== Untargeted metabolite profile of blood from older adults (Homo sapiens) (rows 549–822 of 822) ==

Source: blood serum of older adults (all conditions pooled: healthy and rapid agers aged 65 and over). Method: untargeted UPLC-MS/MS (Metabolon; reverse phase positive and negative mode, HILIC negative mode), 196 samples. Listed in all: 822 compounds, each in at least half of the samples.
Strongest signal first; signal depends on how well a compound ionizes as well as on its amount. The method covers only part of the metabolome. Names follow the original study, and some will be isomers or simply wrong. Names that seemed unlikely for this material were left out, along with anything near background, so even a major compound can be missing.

• MG 20:4
• N,N-Dimethyl-5-aminovaleric acid
• Cystathionine
• Methyl indole-3-acetate
• Dihydrocaffeic acid sulfate
• Glycochenodeoxycholic acid 3-sulfate
• 5-Methyluridine
• Hydrocinnamic acid
• Gentisic acid
• 5alpha-Pregnane-3beta,20alpha-diol disulfate
• Octadecadienedioic acid (tentative)
• Dodecanedioic acid
• Isoursodeoxycholic acid
• Pyrraline
• CAR 17:0 (tentative)
• 6-Bromotryptophan
• Sphingosine
• CAR 20:2 (tentative)
• Taurochenodeoxycholic acid
• CAR 4:0;DC
• Pregnenetriol sulfate (tentative)
• Galactosylhydroxylysine
• gamma-CEHC
• Tartaric acid
• 1-Methyluric acid
• 3-Hydroxydodecanoic acid
• N-Acetylalliin
• 3-Hydroxyhexanoic acid
• Cholest-4-en-3-one
• Gly-Val
• 3-Hydroxyoctanoic acid
• FA 20:1;DC (tentative)
• Sphinganine 1-phosphate
• LPE 18:0 (tentative)
• 2-Hydroxyheptanoic acid (tentative)
• Lanthionine
• Carboxyethyl-GABA
• Fibrinopeptide A (3-16)
• 2-Hydroxy-3-methylpentanoic acid
• beta-Sitosterol
• N-Acetylglutamic acid
• CAR 24:1 (tentative)
• Kynurenic acid
• Hexadecanedioic acid
• Anthranilic acid
• FA 22:2
• N-Acetylmethionine
• epsilon-(gamma-Glutamyl)lysine
• Lithocholic acid sulfate
• Indoleacetyl glutamine
• Octadecanedioic acid
• Cinnamoylglycine
• N-Carbamoylalanine
• N-Acetyl-3-methylhistidine (tentative)
• 21-Hydroxypregnenolone disulfate
• Alliin
• Oxindole
• gamma-Glu-Ala
• Glycochenodeoxycholic acid glucuronide
• Taurodeoxycholic acid
• S-Methylmethionine
• Guanidoacetic acid
• Maltose
• 1,3,7-Trimethyluric acid
• Xylose
• Arabinose
• PS 18:0_18:1
• Cortisol
• 2,3-Dihydroxy-2-methylbutanoic acid
• S-Methylcysteine
• LPA 20:4
• Pimeloylcarnitine or 3-Methyladipoylcarnitine
• 2-Hydroxyisocaproic acid
• LPC 24:0
• N-Acetyl-2-aminooctanoic acid (tentative)
• FA 10:1
• 9-Hydroxystearic acid
• Methylsuccinoylcarnitine
• HexCer 18:1;O2/23:1 or HexCer 17:1;O2/24:1 (tentative)
• N6-Acetyllysine
• 3beta-Hydroxy-5-cholestenoic acid
• 4-Hydroxyphenylacetic acid
• Androstenediol monosulfate
• 3-Hydroxy-2-methylpyridine sulfate
• 2-Hydroxyoctanoic acid
• Cholic acid
• 5-Hydroxy-2-methylpyridine sulfate
• N-Acetyl-beta-alanine
• N-Acetylglucosaminylasparagine
• Dopamine 3-O-sulfate
• CAR 9:0
• Dihydroorotic acid
• CAR 20:0 (tentative)
• Tetradecanedioic acid
• 4-Acetamidobutanoic acid
• Vanillylmandelic acid
• gamma-Glutamyl-2-aminobutyric acid
• Succinimide
• Eicosanedioic acid
• S-Sulfocysteine
• C-Glycosyltryptophan
• 3-(3-Hydroxyphenyl)propanoic acid
• N-Acetyltaurine
• 1-Carboxyethylphenylalanine
• Sphinganine
• Benzoylcarnitine (tentative)
• 4-Hydroxyglutamic acid
• 11beta-Hydroxyandrosterone 3-glucuronide
• MG 18:3
• FA 22:3
• Ursodeoxycholic acid
• MG 20:3
• 3-Methylcytidine
• 5-Hydroxyhexanoic acid
• CAR 22:0 (tentative)
• FA 16:1;DC (tentative)
• 1,3-Dimethyluric acid
• 3beta,7alpha-Dihydroxy-5-cholestenoic acid
• Indoleacetylcarnitine (tentative)
• 2-Aminoadipic acid
• 1-Carboxyethylvaline
• gamma-Glu-Val
• Caffeic acid sulfate
• 2-Aminooctanoic acid
• 4-Vinylguaiacol sulfate
• N-Acetylaspartylglutamic acid
• Ferulic acid 4-sulfate
• N-Acetylvaline
• 2-Hydroxylauric acid
• S-Carboxymethylcysteine
• Metabolonic lactone sulfate
• DG 16:0_16:0 (tentative)
• 5-Acetylamino-6-formylamino-3-methyluracil
• Pimelic acid
• 7-Methyluric acid
• Taurocholic acid
• Orotidine
• gamma-Glu-Tyr
• N-Palmitoyl serine
• Spermidine
• N-Acetylphenylalanine
• Cytosine
• 1,2,3-Benzenetriol sulfate
• 12-HETE
• Oleoyl ethanolamide
• Dihydrothymine
• Cer 18:0;O3/16:0
• Eugenol sulfate
• 3,4-Methyleneheptanoic acid
• LPA 18:2 (tentative)
• 8-Methoxykynurenic acid
• 6-Oxopiperidine-2-carboxylic acid
• PE 16:0_16:0 (tentative)
• FA 24:6
• Androsterone glucuronide
• CAR 22:4 (tentative)
• LPG 18:1 (tentative)
• Ribose
• Tetradecadienedioic acid (tentative)
• 12,13-DiHOME
• N-Palmitoylglycine
• FA 12:1;DC (tentative)
• Glycerophosphoserine (tentative)
• Hydantoin-5-propionic acid
• beta-Citrylglutamic acid
• Propionylglycine
• Cortolone glucuronide
• Phe-Gly
• o-Cresol sulfate
• AMP
• Hexanoylglutamine
• Thyroxine
• N-Acetylcitrulline
• Hydroquinone sulfate
• 4-Hydroxyphenylacetylglutamine
• N-Methylhydroxyproline
• CAR 22:5 (tentative)
• Tyramine O-sulfate
• 4-Methylguaiacol sulfate
• Docosanedioic acid
• 4-Acetylcatechol sulfate
• Pregnenolone sulfate
• 3-Hydroxysebacic acid
• Cortisone
• Taurodeoxycholic acid 3-sulfate
• gamma-Glu-Trp
• Methyl phosphate
• N-Acetyltyrosine
• Phenylpyruvic acid
• 4-Methoxyphenol sulfate
• Dihydroferulic acid
• N6-Carbamoylthreonyladenosine
• 9,10-DiHOME
• 3-(2-Hydroxyphenyl)propanoic acid
• Isobutyrylglycine
• Glycolithocholic acid
• LPG 18:2 (tentative)
• Isovalerylglycine
• Homovanillic acid
• Etiocholanolone glucuronide
• Guanine
• N-Formylanthranilic acid
• N-Acetylhistidine
• 4-Hydroxyphenylpyruvic acid
• 3,7-Dimethyluric acid
• Umbelliferone sulfate
• Leu-Gly
• N6-Methyladenosine
• N-Acetyltryptophan
• N2-Acetylornithine
• Taurochenodeoxycholic acid 3-sulfate
• 3-Ethylcatechol sulfate
• 2-Hydroxydecanedioic acid
• Propyl 4-hydroxybenzoate sulfate
• 3-(3-Hydroxyphenyl)propionic acid sulfate
• 5alpha-Pregnane-3beta,20alpha-diol monosulfate
• Deoxyuridine
• 2-Hydroxycaproic acid
• 1-Carboxyethylisoleucine
• N-Oleoyl serine
• 3-Hydroxydodecanedioic acid (tentative)
• 1-Carboxyethylleucine
• N-Acetylisoleucine
• Thr-Phe
• Anandamide
• 5alpha-Androstane-3beta,17alpha-diol disulfate
• Phenylacetylglutamic acid
• N-Carbamoylvaline
• LPC 26:0 (tentative)
• Vanillactic acid
• 1-Methylhistamine
• Acisoga
• 5-Hydroxyindoleacetic acid
• gamma-CEHC glucuronide (tentative)
• Pregnanediol 3-O-glucuronide
• N4-Acetylcytidine
• 3-Acetylphenol sulfate
• Phenylacetic acid
• delta-CEHC
• N2,N5-Diacetylornithine
• 2-Methoxyresorcinol sulfate
• 4-Acetylphenol sulfate
• 2-Naphthol sulfate
• Dopamine 4-sulfate
• Riboflavin
• 3-(3-Amino-3-carboxypropyl)uridine (tentative)
• N-Oleoyl taurine
• Adenosine
• Phenylacetylglycine
• N-Stearoylserine (tentative)
• Saccharin
• Hyocholic acid
• Succinyladenosine
• alpha-CEHC sulfate
• Vanillic alcohol sulfate
• 2'-O-Methyluridine
• N-Formylphenylalanine
• 1-Carboxyethyltyrosine
• Xanthurenic acid
• Indole-3-carboxylic acid
• 5alpha-Androstane-3alpha,17beta-diol monosulfate
• 5alpha-Pregnane-3beta,20beta-diol monosulfate
• Catechol glucuronide
• 4-Acetamidobenzoic acid
• 2,4-Dimethylphenol sulfate or 2,5-Dimethylphenol sulfate
• N-Acetylmethionine sulfoxide
• cAMP
• 5-Hydroxyindole sulfate
• Glycohyocholic acid
• alpha-CEHC glucuronide (tentative)
• S-Adenosylhomocysteine
• N-Acetylkynurenine
• 3,4-Methyleneheptanoylcarnitine
• delta-CEHC glucuronide (tentative)